## Pro-Lys

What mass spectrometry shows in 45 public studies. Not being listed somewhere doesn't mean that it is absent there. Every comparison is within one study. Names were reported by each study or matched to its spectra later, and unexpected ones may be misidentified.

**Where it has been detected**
  feces (Homo sapiens)  8 studies
  feces (Mus musculus)  5 studies
  saliva (Homo sapiens)  2 studies
  salivary gland (Aedes aegypti)  1 study
  cultured cells (Alexandrium pacificum)  1 study
  polyp (Aurelia coerulea)  1 study
  polyp (Aurelia coerulea with Bacillus paramycoides)  1 study
  feces (Bos taurus)  1 study
  skeletal muscle (Capra hircus)  1 study
  cultured cells (Chlorella)  1 study
  cultured cells (Chlorella sp.)  1 study
  intestinal contents (Cyprinus carpio)  1 study
  cultured cells (Escherichia coli)  1 study
  jejunal contents (Gallus gallus)  1 study
  colorectal tumor (Homo sapiens)  1 study
  urine (Homo sapiens)  1 study
  colorectum (Homo sapiens)  1 study
  cultured cells (Komagataella phaffii)  1 study
  hepatocellular carcinoma (Mus musculus)  1 study
  colon contents (Mus musculus)  1 study
  cecal contents (Mus musculus)  1 study
  longissimus dorsi muscle (Ovis aries)  1 study
  cultured cells (Pseudomonas umsongensis)  1 study
  feces (Rattus norvegicus)  1 study
  colon (Rattus norvegicus)  1 study
  cultured cells (Streptomyces clavuligerus)  1 study
  feces (Trachemys scripta elegans)  1 study

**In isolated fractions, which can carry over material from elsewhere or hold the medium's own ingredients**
  cell suspension culture, soluble fraction (Arabidopsis thaliana)  1 study
  cultured cells, culture medium (Lacticaseibacillus rhamnosus)  1 study
  cultured cells, culture medium (Limosilactobacillus fermentum)  1 study
  root, root exudates (Musa acuminata)  1 study
  cultured cells, culture medium (Saccharomyces cerevisiae)  1 study
  cultured cells, extracellular vesicles (Shewanella oneidensis)  1 study
  cultured cells, culture medium (Streptomyces sp. HU2014)  1 study

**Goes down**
  cells of the halotolerant microalga Chlorella sp. AMC-2 grown in synthetic aquaculture wastewater with 100 µg/L norfloxacin; 15 ppt vs 1 ppt salinity, both with 100 µg/L norfloxacin: 13x (n=3)